**Metabolites in urine from healthy adults (positive-ion LC-MS)**

Urine from healthy adult volunteers, collected as controls in a chronic kidney disease study, was profiled by untargeted reversed-phase LC-MS in positive ion mode. The profile includes amino acids, acylcarnitines, modified nucleosides and conjugates formed by the liver and gut microbes.

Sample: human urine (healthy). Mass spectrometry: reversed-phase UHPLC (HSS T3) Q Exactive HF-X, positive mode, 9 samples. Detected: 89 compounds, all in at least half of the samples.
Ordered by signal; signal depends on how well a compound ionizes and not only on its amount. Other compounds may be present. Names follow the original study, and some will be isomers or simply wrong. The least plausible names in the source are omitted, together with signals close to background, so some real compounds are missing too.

Rank	Compound
1	Phenylacetylglutamine
2	Hippuric acid
3	CAR 4:0
4	Phenylalanine
5	Tryptophan
6	Adipoylcarnitine
7	7-Methylguanine
8	Decenedioylcarnitine
9	CAR 8:0
10	Guanidoacetic acid
11	Glutarylcarnitine
12	1-Methyladenosine
13	Tryptophan 2-C-mannoside
14	Indolylacryloylglycine
15	CAR 10:0
16	Isoleucine
17	3-Hydroxyhippuric acid
18	Phe-Pro
19	7-Methylguanosine
20	N-Acetylarginine
21	Creatine
22	Histidine
23	Imidazolepropionic acid
24	Carnitine
25	CAR 3:0
26	Pantothenic acid
27	Adenosine
28	2-Aminobutyric acid
29	Indole-3-acetic acid
30	Phe-Asp
31	N2-Acetyllysine
32	4-Acetamidobutanoic acid
33	5-Hydroxytryptophan
34	Daidzein 4'-O-glucuronide
35	5-Acetamidovaleric acid
36	5'-Methylthioadenosine
37	Hypoxanthine
38	Ile-Glu
39	Imidazolelactic acid
40	N-Acetyltryptophan
41	3-Hydroxyanthranilic acid
42	4-Pyridoxic acid
43	N1-Acetylspermidine
44	Feruloylglycine
45	gamma-Glu-Leu
46	Enterolactone
47	Phe-Glu
48	2-Furoylglycine
49	Tetrahydrocortisone
50	Cinnamoylglycine
51	Kynurenine
52	N-Acetylvaline
53	2-Aminoadipic acid
54	5-Methyluridine
55	Riboflavin
56	Pseudouridine
57	N8-Acetylspermidine
58	5-Hydroxyindoleacetic acid
59	Pro-Asp
60	4-Methylhippuric acid
61	N-Acetylhistidine
62	CAR 12:0
63	S-Adenosylhomocysteine
64	5-Methylcytidine
65	N-Acetylphenylalanine
66	Lysine
67	Cortisol
68	Testosterone glucuronide
69	Acetaminophen
70	5-(3',4'-Dihydroxyphenyl)-gamma-valerolactone 3'-methyl 4'-glucuronide
71	N-Acetylneuraminic acid
72	6beta-Hydroxytestosterone
73	Metanephrine
74	Galactosylhydroxylysine
75	1-Methylhistamine
76	Cotinine
77	3-Hydroxybenzoic acid
78	N6-Methyllysine
79	N-Acetyltyrosine
80	Leu-Phe
81	Glycocholic acid
82	1-Methyluric acid
83	CAR 3:0;DC
84	Neopterin
85	Methylguanidine
86	Indole-3-propionic acid
87	Trp-Val
88	Indoleacetylglycine
89	3-Hydroxykynurenine

Phenylacetylglutamine and hippuric acid are among the strongest signals; both are amino-acid conjugates of gut-microbial aromatic products. Acylcarnitines, including dicarboxylic forms such as adipoylcarnitine and glutarylcarnitine, are well represented. So are modified nucleosides and bases such as 7-methylguanine and 1-methyladenosine, which are end products of RNA turnover.